**9,12,13-Trihydroxy-15-octadecenoic acid**

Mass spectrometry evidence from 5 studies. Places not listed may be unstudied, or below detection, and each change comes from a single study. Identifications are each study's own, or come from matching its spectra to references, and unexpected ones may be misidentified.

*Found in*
- fermented soybean (Glycine max)	1 study
- developing grain (Oryza sativa)	1 study
- leaf (Oryza sativa)	1 study
- leaf sheath (Oryza sativa)	1 study
- flower (Vitex negundo)	1 study
- stem (Vitex negundo)	1 study
- leaf (Vitex negundo)	1 study
- rhizosphere soil (microbial community with Saposhnikovia divaricata)	1 study
- fermented soybean (microbial community with Glycine max)	1 study

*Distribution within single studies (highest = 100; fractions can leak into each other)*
- Vitex negundo: flower 100, stem 84, leaf 6

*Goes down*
- day 5 pre-fermentation vs day 0 steamed beans — black soybeans during Sojae Semen Praeparatum fermentation — 1.5-fold (n=3)
- day 20 post-fermentation vs day 0 steamed beans — black soybeans during Sojae Semen Praeparatum fermentation — 2.5-fold (n=3)
- elevated temperature vs ambient, 15 days after flowering — leaves of field-grown rice during grain filling — 1.9-fold (n=6)
- 30 vs 15 days after flowering, ambient temperature — leaves of field-grown rice during grain filling — 3.3-fold (n=6)

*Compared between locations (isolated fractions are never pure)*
- flower vs leaf — Vitex negundo — 17-fold higher (n=3)
- stem vs leaf — Vitex negundo — 13-fold higher (n=3)